Metabolites of 'Tiegun' Chinese yam (Dioscorea polystachya) tubers 90 days after planting, positive-mode LC-MS

'Tiegun' is a cultivar of Chinese yam (Dioscorea polystachya), a crop eaten as a vegetable and used in traditional medicine. Field-grown plants were harvested 90 days after planting, an early stage of tuber growth. The middle and lower parts of each tuber were sliced and frozen, extracted in methanol-water and profiled by reversed-phase liquid chromatography-mass spectrometry in positive ion mode.

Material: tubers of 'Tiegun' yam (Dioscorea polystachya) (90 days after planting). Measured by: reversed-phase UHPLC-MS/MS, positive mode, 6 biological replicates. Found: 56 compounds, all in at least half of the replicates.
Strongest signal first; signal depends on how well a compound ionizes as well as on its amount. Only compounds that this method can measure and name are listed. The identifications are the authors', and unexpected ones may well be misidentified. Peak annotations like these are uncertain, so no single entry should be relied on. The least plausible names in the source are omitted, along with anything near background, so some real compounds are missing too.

- Adenosine
- 9-OxoODE
- Isoleucine
- Glutamine
- Glycerophosphocholine
- Trigonelline
- Phytosphingosine
- Valine
- Phenylalanine
- LPG 16:0
- Glutamic acid
- Tyrosine
- Pantothenic acid
- 9,10-DiHOME
- Pyroglutamic acid
- MG 18:1
- LPC 18:1
- LPC 16:0
- Tyramine
- Isocitric acid
- Raffinose
- Proline
- N-p-Coumaroyltyramine
- LPE 16:0
- Aspartic acid
- Alanine
- Methionine
- LPC 18:2
- Serine
- Histidine
- Glucose 6-phosphate
- Guanosine
- Pipecolic acid
- LPE 18:2
- Lysine
- Spermidine
- N-Feruloyltyramine
- LPE 18:1
- Xanthine
- MG 16:0
- Nicotinamide
- Ile-Leu
- Naringenin
- Deoxyadenosine
- Pyridoxine
- (E)-1-(4-Hydroxyphenyl)-7-phenyl-6-hepten-3-ol
- N-Acetylglutamic acid
- Ala-Pro
- LPC 18:3
- Dioscin
- Pyridoxal
- LPC 16:1
- Procyanidin B2
- Daidzein
- Epicatechin
- Ile-Ala

Adenosine and the oxidized linoleic acid derivative 9-OxoODE lead the list, followed by free amino acids such as isoleucine, glutamine, valine and phenylalanine and by glycerophosphocholine, with lysophospholipids further down. Hydroxycinnamoyl tyramines and the steroidal saponin dioscin, which is typical of Dioscorea, are also detected, while the flavonoids daidzein, epicatechin and procyanidin B2 sit near the bottom. Rankings reflect ion intensity, which depends on how well each compound ionizes as well as on its amount.